== Metabolites identified in human blood plasma from healthy adults and people with COPD (positive ion mode) ==

Fasting blood plasma was collected from adults aged 40 to 80 in rural southern China, some healthy and some with chronic obstructive pulmonary disease (COPD). The plasma was extracted with methanol and acetonitrile and profiled by reverse-phase liquid chromatography and ion-mobility time-of-flight mass spectrometry in positive ion mode. Compounds were annotated against public metabolite and lipid databases. The list pools identifications across all participants and gives no amounts.

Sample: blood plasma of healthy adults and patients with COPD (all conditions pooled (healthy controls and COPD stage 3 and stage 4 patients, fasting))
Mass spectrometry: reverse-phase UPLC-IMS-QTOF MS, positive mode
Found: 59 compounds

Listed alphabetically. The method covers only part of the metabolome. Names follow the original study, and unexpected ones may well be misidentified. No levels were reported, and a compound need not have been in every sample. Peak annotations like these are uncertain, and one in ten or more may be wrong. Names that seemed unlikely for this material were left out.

1,7-Dimethyluric acid
7-Ketodeoxycholic acid
Adenosine
alpha-Linolenic acid
AMP
Arachidonic acid
Azelaic acid
Betaine
CAR 10:0
CAR 14:0
CAR 14:1
CAR 16:0
CAR 18:0
CAR 18:1
CAR 3:0
CAR 4:0
CAR 6:0
CAR 8:0
Cholesterol
Cysteine-glutathione disulfide
Cystine
Docosapentaenoic acid
EPA
Ergothioneine
gamma-Glu-Ile
gamma-Glu-Phe
gamma-Glu-Val
Glycodeoxycholic acid
Hydrocinnamic acid
Indole-3-propionic acid
Indolelactic acid
Isoleucine
Kynurenic acid
Leucine
LPC 14:0
LPC 16:1
LPC 18:3
LPC 20:0
LPC 20:2
LPC 20:3
LPC 20:4
LPC 22:5
LPC O-16:1
LPC O-18:0
LPC O-18:1
MG 16:0
MG 18:1
MG 18:2
Nicotinamide
PC 16:0_20:3
PC 18:1_18:1
Phenylacetylglutamine
Pipecolic acid
Proline
Pyroglutamic acid
Retinol
SM 18:1;O2/16:1
SM 18:1;O2/18:1
Sphingosine

Acylcarnitines from short (CAR 3:0) to long chains (CAR 18:1) are prominent, as are lysophosphatidylcholines and monoacylglycerols. Other identifications include amino acids and gamma-glutamyl dipeptides, free polyunsaturated fatty acids and cholesterol. Diet- and microbe-derived compounds also appear, such as ergothioneine, indole-3-propionic acid, phenylacetylglutamine and 1,7-dimethyluric acid, a caffeine breakdown product.